**Small molecules in dried unpeeled crown roots of kava (Piper methysticum) by GC-MS**

The crown root is the thick rootstock at the base of the kava plant, the part most often harvested for the traditional beverage. This sample is whole crown root with its peel left on, from dried plants of the noble cultivar Loa Leka grown in Fiji for over three years. Acetone extracts were trimethylsilylated and analysed by GC-MS, and compounds were named by spectral library matching.

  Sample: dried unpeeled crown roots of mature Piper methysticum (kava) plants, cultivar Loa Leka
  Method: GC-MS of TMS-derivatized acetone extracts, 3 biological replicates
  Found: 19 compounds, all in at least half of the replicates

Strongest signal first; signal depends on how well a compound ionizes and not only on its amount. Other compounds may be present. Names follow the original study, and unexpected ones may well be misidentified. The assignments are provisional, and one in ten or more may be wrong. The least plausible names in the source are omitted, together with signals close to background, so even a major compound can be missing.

| Rank | Compound |
| --- | --- |
| 1 | Dihydromethysticin |
| 2 | Dihydrokavain |
| 3 | Yangonin |
| 4 | Bornyl cinnamate |
| 5 | Desmethoxyyangonin |
| 6 | Kavain |
| 7 | Flavokawain B |
| 8 | 1-Cinnamoylpiperidine |
| 9 | 5,7-Dimethoxyflavanone |
| 10 | Flavokawain A |
| 11 | 2',4-Dihydroxy-4',6'-dimethoxychalcone or Pinostrobin |
| 12 | 1-(m-Methoxycinnamoyl)pyrrolidine |
| 13 | Dihydroalatamide |
| 14 | 4',7-Di-O-methylnaringenin |
| 15 | 3-Phenylpropanal |
| 16 | Hispidin |
| 17 | Palmitic acid |
| 18 | Squalene |
| 19 | delta-Cadinol |

Over half of the signal comes from dihydromethysticin, with dihydrokavain a distant second. Yangonin, bornyl cinnamate, desmethoxyyangonin and kavain follow, while flavokawains, cinnamoyl amides and flavanones appear at much lower intensity.